## Methyl heptadecanoate

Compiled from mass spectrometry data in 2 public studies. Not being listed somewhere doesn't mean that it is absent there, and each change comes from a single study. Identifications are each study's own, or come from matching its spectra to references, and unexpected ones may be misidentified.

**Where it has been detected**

sebum (Homo sapiens)	1 study

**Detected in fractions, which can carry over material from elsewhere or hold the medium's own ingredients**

adipocytes, culture medium (Mus musculus)	1 study

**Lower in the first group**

culture medium of mouse 3T3-derived cancer-associated adipocytes previously co-cultured with EO771 breast cancer cells | Zeb1 overexpression vs control, in adipocytes after co-culture with breast cancer cells | 2.1x (n=6)
culture medium of mouse 3T3-derived adipocytes previously co-cultured with EO771 breast cancer cells | Zeb1 overexpression vs control | 2.1x (n=3)
culture medium of mouse 3T3-derived adipocytes previously co-cultured with EO771 breast cancer cells | Zeb1 overexpression vs control, both with A939572 | 2x (n=3)